**CAR 20:5**

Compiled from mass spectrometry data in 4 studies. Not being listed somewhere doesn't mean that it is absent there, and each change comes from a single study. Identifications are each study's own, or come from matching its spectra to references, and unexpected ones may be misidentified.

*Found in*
* hepatopancreas (Macrobrachium rosenbergii) — 1 study
* intestinal contents (Micropterus salmoides) — 1 study
* jejunum (Mus musculus) — 1 study
* eye (Mus musculus) — 1 study

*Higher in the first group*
* high-fat diet vs control diet [intestinal contents of largemouth bass (Micropterus salmoides)]: 8.7× (n=6)